== Catechin ==

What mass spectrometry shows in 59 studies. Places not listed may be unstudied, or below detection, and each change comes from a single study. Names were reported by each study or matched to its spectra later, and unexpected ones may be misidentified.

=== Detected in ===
  feces (Homo sapiens): 8 studies
  leaf (Camellia sinensis): 3 studies
  wine (Vitis vinifera): 3 studies
  leaf (Ginkgo biloba): 2 studies
  fruit and vegetable juice (Malus domestica with Brassica oleracea with Rubus fruticosus with Citrus aurantiifolia with Zingiber officinale): 2 studies
  grain (Oryza sativa): 2 studies
  bark (Acacia mearnsii): 1 study
  leaf (Bougainvillea spectabilis): 1 study
  tea infusion (Camellia sinensis): 1 study
  inflorescence (Cannabis sativa): 1 study
  needle (Cryptomeria fortunei): 1 study
  tuber (Dioscorea polystachya): 1 study
  bulbil (Dioscorea polystachya): 1 study
  floral nectar (Eriobotrya japonica): 1 study
  honey (Eriobotrya japonica): 1 study
  fruit (Fragaria x ananassa): 1 study
  fine root (Geranium pratense): 1 study
  root (Gossypium hirsutum): 1 study
  stem (Hemerocallis citrina): 1 study
  leaf (Hemerocallis citrina): 1 study
  leaf (Kandelia obovata): 1 study
  leaf (Lathyrus pratensis): 1 study
  fine root (Lathyrus pratensis): 1 study
  shoot (Lotus corniculatus): 1 study
  leaf (Lotus corniculatus): 1 study
  fine root (Lotus corniculatus): 1 study
  shoot (Lotus uliginosus): 1 study
  flower bud (Malus domestica): 1 study
  leaf (Nicotiana tabacum): 1 study
  flower (Oldenlandia corymbosa): 1 study
  fruit (Oldenlandia corymbosa): 1 study
  leaf (Oldenlandia corymbosa): 1 study
  root (Oldenlandia corymbosa): 1 study
  stem (Oldenlandia corymbosa): 1 study
  flower (Oldenlandia diffusa): 1 study
  fruit (Oldenlandia diffusa): 1 study
  leaf (Oldenlandia diffusa): 1 study
  stem (Oldenlandia diffusa): 1 study
  needle (Pinus nigra): 1 study
  in vitro shoots (Populus nigra): 1 study
  phloem (Populus tremula): 1 study
  cambium (Populus tremula): 1 study
  expanding xylem (Populus tremula): 1 study
  mature xylem (Populus tremula): 1 study
  xylem fibers (Populus tremula): 1 study
  xylem ray cells (Populus tremula): 1 study
  root (Populus tremula × Populus tremuloides): 1 study
  root (Populus trichocarpa): 1 study
  root (Prunus mume with Prunus persica): 1 study
  root (Prunus mume): 1 study
  stem (Prunus mume): 1 study
  stem (Prunus mume with Prunus persica): 1 study
  callus (Rhododendron bailiense): 1 study
  berry (Ribes nigrum): 1 study
  petal (Rosa chinensis): 1 study
  bark (Salix integra): 1 study
  bark (Salix miyabeana): 1 study
  flower (Salix songarica): 1 study
  leaf (Salix songarica): 1 study
  bark (Salix × jiangsuensis): 1 study
  seed (Sorghum bicolor): 1 study
  grape juice (Vitis labrusca): 1 study
  cane (Vitis vinifera): 1 study
  leaf (Vitis vinifera): 1 study
  berry (Vitis vinifera): 1 study
  forest soil (microbial community): 1 study
  supragingival dental plaque (microbial community with Homo sapiens): 1 study

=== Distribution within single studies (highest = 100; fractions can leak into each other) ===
  Populus tremula: phloem 100, cambium 27, mature xylem 11, expanding xylem 9
  Populus tremula: phloem 100, cambium 13, expanding xylem 3, mature xylem 1
  Hemerocallis citrina: leaf 100, stem 10, flower 3, root 1

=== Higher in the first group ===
  24 °C vs 18 °C, both under natural long day, in ripe berries of blackcurrant (Ribes nigrum cv. Narve Viking): 1.9-fold (n=4)
  maturation stage (about 175-180 days) vs expansion stage (115 days), in bulbils of field-grown Tiegun yam (Dioscorea polystachya): 8.3-fold (n=6)
  white vs full red stage, FaCMT3 mutant fruit, in fruit of cultivated strawberry (Fragaria x ananassa 'Benihoppe'): 22-fold (n=6)
  Tuscan cv. Crognola vs commercial cv. Durone, 2016, in destoned fruits (flesh and skin) of sweet cherry Prunus avium: 2.8-fold (n=6)
  Tuscan cv. Morellona vs commercial cv. Durone, 2016, in destoned fruits (flesh and skin) of sweet cherry Prunus avium: 2.1-fold (n=6)
  red rice varieties vs brown rice varieties, in mature unmilled grains of Asian rice (Oryza sativa) varieties: 310-fold (n=4)
  hd4 mutant vs wild type, in dehusked grain of Hassawi red rice (Oryza sativa): 4.3-fold (n=3)
  multiplex Hd2/Hd4/Hd5/GS3/GN1a/Sd1 mutant vs wild type, in dehusked grain of Hassawi red rice (Oryza sativa): 3-fold (n=3)
  esca chlorotic leaves vs healthy vines, in leaves of field-grown Vitis vinifera 'Malvasia Fina' vines: 1.6-fold (n=6)
  Prunus mume rootstock vs Prunus persica rootstock, in root graft interface of Prunus mume 'Longyan' grafted plants: 2.4-fold (n=6)
  glutinous cultivar GJH1 vs non-glutinous cultivar BTx623, in developing grains of Sorghum bicolor 32 days after flowering: 330-fold (n=3)
  0.4 mM vs 2.0 mM ammonium, in xylem sap of greenhouse-grown Populus × canescens clone INRA 717-1B4 plants: 15-fold (n=6)
  0.4 mM vs 2.0 mM nitrate, in xylem sap of greenhouse-grown Populus × canescens clone INRA 717-1B4 plants: 18-fold (n=5)

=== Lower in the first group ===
  expansion stage (115 days) vs initiation stage (70 days), in bulbils of field-grown Tiegun yam (Dioscorea polystachya): 4-fold (n=6)
  light (14 h light/10 h dark, 40 days) vs continuous darkness, in seedling-derived callus of Rhododendron bailiense: 2.4-fold (n=6)
  70 vs 30 days after pollination, in exocarp of developing Juglans mandshurica fruit: 1.9-fold (n=3)
  black rice varieties vs red rice varieties, in mature unmilled grains of Asian rice (Oryza sativa) varieties: 32-fold (n=24)
  loquat honey vs loquat nectar, in mature loquat (Eriobotrya japonica) honey made by honey bees vs floral nectar of loquat (Eriobotrya japonica): 2.1-fold (n=3)
  prolonged 150 mM NaCl vs water, prr7-5 RNAi line, in roots of potted hybrid aspen (Populus tremula × P. tremuloides) plants: 1.6-fold (n=4)
  gradual NaCl up to 150 mM vs no added salt, in shoots of Lotus corniculatus var. San Gabriel plants: 1.8-fold (n=6)
  gradual NaCl up to 150 mM vs no added salt, in shoots of Lotus uliginosus LE G27 plants: 1.6-fold (n=5)
  nitrate vs ammonium, both at 0.4 mM, in xylem sap of greenhouse-grown Populus × canescens clone INRA 717-1B4 plants: 3.4-fold (n=5)

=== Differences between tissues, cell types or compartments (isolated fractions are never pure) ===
  flowers vs leaves, in freeze-dried tissue of field-grown Hemerocallis citrina cv. Datonghuanghua plants: 37-fold lower (n=3, technical repeats)
  leaf vs root, in Oldenlandia corymbosa: 4-fold lower (n=6)
  leaves vs roots, in freeze-dried tissue of field-grown Hemerocallis citrina cv. Datonghuanghua plants: 77-fold higher (n=3, technical repeats)
  leaf vs fine root, in Galium mollugo: 5.7-fold lower (n=17)
  leaf vs fine root, in Geranium pratense: 22-fold lower (n=19)
  leaf vs fine root, in Lathyrus pratensis: 7.2-fold higher (n=27)
  stems vs roots, in freeze-dried tissue of field-grown Hemerocallis citrina cv. Datonghuanghua plants: 7.4-fold higher (n=3, technical repeats)